## Metabolites of whole mouse brain, positive-ion LC-MS

Whole brains from adult female mice kept on standard chow were extracted with cold aqueous methanol and analysed by untargeted reverse-phase LC-MS/MS in positive ion mode. The animals were the untreated controls of an experiment on chronic olanzapine treatment, which the study links to depletion of ergothioneine, a dietary and microbial antioxidant that reaches the brain through a dedicated transporter.

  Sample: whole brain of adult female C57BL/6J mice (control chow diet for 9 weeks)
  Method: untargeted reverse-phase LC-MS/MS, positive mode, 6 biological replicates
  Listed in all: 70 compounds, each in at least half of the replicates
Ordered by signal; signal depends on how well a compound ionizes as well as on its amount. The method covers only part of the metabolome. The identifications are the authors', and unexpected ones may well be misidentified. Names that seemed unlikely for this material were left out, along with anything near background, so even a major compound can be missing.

  Creatine
  Glycerophosphocholine
  Nicotinamide
  Glutathione disulfide
  Hypoxanthine
  N-Acetylaspartylglutamic acid
  LPE 22:6
  CAR 2:0
  Carnitine
  Glutamine
  Pantothenic acid
  GABA
  LPC 22:6
  LPC 20:4
  HexCer 16:1;O2/22:0;O
  GMP
  PE P-18:0/22:6
  Phosphocholine
  Isoleucine
  LPE 16:0
  LPE 20:4
  CAR 18:1
  Cer 18:1;O2/18:0
  Sphinganine
  5'-Methylthioadenosine
  Cer 18:1;O2/24:1
  CAR 16:0
  ADP-ribose
  Glu-Glu
  PE 16:0_18:1
  Spermidine
  Proline
  CDP-choline
  Uracil
  CAR 14:0
  Valine
  CAR 16:1
  Betaine
  CMP
  LPC 18:2
  CAR 18:0
  Taurine
  Acetylcholine
  Histidine
  Spermine
  S-Adenosylmethionine
  Carnosine
  LPE 22:4
  CAR 4:0
  N-Acetylneuraminic acid
  Oleoyl ethanolamide
  N-Acetylglutamic acid
  2-Methylbutyrylcarnitine
  Palmitoylethanolamide
  CAR 12:0
  PC 18:0_20:4
  Cytidine
  NAD+
  N-Acetylarginine
  Saccharopine
  Stearoyl ethanolamide
  Argininosuccinic acid
  4-Guanidinobutanoic acid
  Glycerophosphoethanolamine
  Ergothioneine
  Thiamine monophosphate
  Guanidoacetic acid
  trans-4-Hydroxyproline
  Cysteine
  gamma-Glu-Gly

Creatine leads the list, and the neuronal dipeptide N-acetylaspartylglutamate, the neurotransmitters GABA and acetylcholine, and a series of acylcarnitines are all detected. Ergothioneine is measurable in these control brains. Glutathione disulfide can form from reduced glutathione during sample handling, so its signal may not reflect the oxidized pool in living tissue.